**TG 16:1_38:3**

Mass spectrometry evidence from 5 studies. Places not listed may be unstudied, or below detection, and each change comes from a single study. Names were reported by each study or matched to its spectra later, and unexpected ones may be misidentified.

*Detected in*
- blood serum (Homo sapiens): 1 study
- blood plasma (Homo sapiens): 1 study
- breast cancer cell lines (Homo sapiens): 1 study
- EO771 cells (Mus musculus): 1 study
- blubber (Tursiops truncatus): 1 study

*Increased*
- mouse EO771 breast cancer cells; palmitoleic acid (5 µM, 2 days) vs DMSO: 26× (n=3)